Small molecules in first-trimester maternal blood serum (human), negative ion mode

Blood serum was collected from women in the first trimester of pregnancy who chose termination, most of whom had mild or asymptomatic SARS-CoV-2 infection and some of whom were uninfected controls. Both groups are pooled here. Methanol extracts were analysed by reverse-phase liquid chromatography with tandem mass spectrometry in negative ion mode, which favours acids, sulfated conjugates and free fatty acids.

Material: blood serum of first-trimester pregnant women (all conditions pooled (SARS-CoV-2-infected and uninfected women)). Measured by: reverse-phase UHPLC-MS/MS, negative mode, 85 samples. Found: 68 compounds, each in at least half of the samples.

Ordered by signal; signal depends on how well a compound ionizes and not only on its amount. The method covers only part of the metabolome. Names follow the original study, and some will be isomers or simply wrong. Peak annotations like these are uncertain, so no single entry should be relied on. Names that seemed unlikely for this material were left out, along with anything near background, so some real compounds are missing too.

1. Citric acid
2. p-Cresol sulfate
3. Uric acid
4. Pyroglutamic acid
5. FA 22:6
6. LPE 18:0
7. Phenol sulfate
8. LPE 22:6
9. Isocitric acid
10. CMPF
11. Threonic acid
12. Indoxyl sulfate
13. 2-Hydroxybutyric acid
14. Malic acid
15. Hypoxanthine
16. 3-Methyl-2-oxobutanoic acid
17. 2-Hydroxyisocaproic acid
18. Azelaic acid
19. Pregnenolone sulfate
20. FA 22:5
21. FA 22:4
22. Tyrosine
23. Adipic acid
24. Taurochenodeoxycholic acid
25. 3-Hydroxybutyric acid
26. Phenylacetylglutamine
27. Ala-Pro
28. FA 20:2
29. Pro-Gly
30. Gluconic acid
31. Tetradecanedioic acid
32. Ornithine
33. Aspartic acid
34. LPA 16:0
35. Phenyllactic acid
36. Androsterone glucuronide
37. EPA
38. Fructose
39. Uridine
40. Cholic acid
41. 3-Hydroxyisovaleric acid
42. Xanthine
43. FA 20:1
44. 2-Oxoglutaric acid
45. LPA 18:1
46. Lithocholic acid 3-sulfate
47. Pseudouridine
48. 3-Hydroxydodecanoic acid
49. Cer 18:1;O2/24:0
50. 17-Hydroxypregnenolone sulfate
51. Arabitol
52. Androstane-3,17-diol 17-sulfate
53. LPI 16:0
54. Pantothenic acid
55. AMP
56. 2-Aminoadipic acid
57. Estrone sulfate
58. 3-Hydroxyhippuric acid
59. Asp-His
60. Myristoleic acid
61. N-Lactoyl-phenylalanine
62. Theophylline
63. Lauric acid
64. 4-Hydroxyphenylacetylglycine
65. p-Cresol glucuronide
66. 7-Methyluric acid
67. 1,7-Dimethyluric acid
68. N-Acetyltryptophan

Organic acids of the citric acid cycle (citrate, isocitrate, malate) rank high, together with uric acid and several gut microbe-derived sulfate conjugates such as p-cresol sulfate, phenol sulfate and indoxyl sulfate. Sulfated steroids, including pregnenolone sulfate and estrone sulfate, are also detected, which fits a pregnancy setting. Theophylline and methylated uric acids most likely come from dietary caffeine.